ADP-glucose

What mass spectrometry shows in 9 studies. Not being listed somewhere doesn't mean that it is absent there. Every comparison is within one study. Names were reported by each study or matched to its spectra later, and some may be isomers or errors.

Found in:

- cultured cells (Chlamydomonas reinhardtii): 2 studies
- leaf (Avena sativa): 1 study
- cultured cells (Chlorella): 1 study
- cultured cells (Comamonas testosteroni): 1 study
- cultured cells (Escherichia coli): 1 study
- root (Glycine max): 1 study
- H1792 cells (Homo sapiens): 1 study
- leaf (Solanum habrochaites): 1 study
- glandular trichome (Solanum habrochaites): 1 study
- leaf (Solanum lycopersicum): 1 study
- glandular trichome (Solanum lycopersicum): 1 study

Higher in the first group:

- high light vs normal light, wild type — Chlamydomonas reinhardtii cells — 1.6x (n=4)
- high light vs normal light, vip1-1 mutant — Chlamydomonas reinhardtii cells — 1.8x (n=4)

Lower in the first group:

- 14-day nutrient starvation vs 24 h growth, vip1-1 mutant — Chlamydomonas reinhardtii cells — 1.6x (n=5)
- vip1-1 mutant vs wild type, both after 24 h growth — Chlamydomonas reinhardtii cells — 2.1x (n=5)
- vip1-1 mutant vs wild type, both after 14-day nutrient starvation — Chlamydomonas reinhardtii cells — 7.3x (n=5)
- vip1-1 mutant vs wild type, normal light — Chlamydomonas reinhardtii cells — 1.6x (n=4)
- salt stress vs untreated — roots of soybean (Glycine max) plants — 2.4x (n=4)

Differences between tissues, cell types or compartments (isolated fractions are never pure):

- glandular trichomes vs leaves, S. habrochaites LA1777 — Solanum habrochaites — 3.4x lower (n=3)